== Polar metabolites in dorsal skin of nude mice 4 h after topical ethanol ==

Nude mice had ethanol alone swabbed on their backs as the vehicle control for topically applied resveratrol. Four hours later, about 100 mg of dorsal skin was homogenized in aqueous methanol. Polar metabolites were then profiled by hydrophilic-interaction LC-MS in positive ion mode.

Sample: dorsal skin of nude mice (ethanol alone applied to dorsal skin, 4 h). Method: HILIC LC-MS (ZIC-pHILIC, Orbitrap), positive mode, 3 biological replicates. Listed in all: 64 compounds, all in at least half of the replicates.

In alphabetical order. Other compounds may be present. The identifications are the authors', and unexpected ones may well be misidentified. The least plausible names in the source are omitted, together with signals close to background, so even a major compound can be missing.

Compound,Seen in
1-Methyladenosine,3/3
3-Carboxypropyl trimethylammonium,3/3
Adenine,3/3
Arginine,3/3
Argininosuccinic acid,3/3
Asparagine,3/3
Aspartic acid,3/3
ATP,3/3
CAR 10:0,3/3
CAR 12:0,3/3
CAR 2:0,3/3
CAR 3:0,3/3
CAR 4:0,3/3
CAR 6:0,3/3
CAR 8:0,3/3
Carnitine,3/3
CDP-choline,3/3
Citrulline,3/3
Creatine,3/3
Creatinine,3/3
CTP,3/3
Dimethyllysine,3/3
Ergothioneine,3/3
"Fructose 1,6-bisphosphate",3/3
Glutamic acid,3/3
Glutamine,3/3
Glutathione disulfide,3/3
Glycerol 2-phosphate,3/3
Glycerophosphocholine,3/3
GTP,3/3
Guanosine,3/3
Histidine,3/3
Hypoxanthine,3/3
IMP,3/3
Inosine,3/3
Kynurenine,3/3
Lysine,3/3
Methionine,3/3
Methylhistidine,3/3
Methyllysine,3/3
N-Acetylglutamic acid,2/3
N-Acetylornithine,3/3
NAD+,3/3
NADH,2/3
NADP+,3/3
Nicotinamide,3/3
Ornithine,3/3
Pantothenic acid,3/3
Phenylalanine,3/3
Phosphocreatine,3/3
Proline,3/3
S-Adenosylhomocysteine,3/3
S-Adenosylmethionine,3/3
Serine,3/3
Stachydrine,3/3
Taurine,3/3
Threonine,3/3
Trimethyllysine,3/3
Tryptophan,3/3
Tyrosine,3/3
Uracil,3/3
Uric acid,3/3
Uridine,3/3
UTP,3/3

Creatine and phosphocreatine were both detected. Mouse dorsal skin carries a thin layer of skeletal muscle (the panniculus carnosus), which may contribute these. Urea-cycle-related compounds such as citrulline, ornithine and argininosuccinate are also present, as is the diet-derived betaine stachydrine.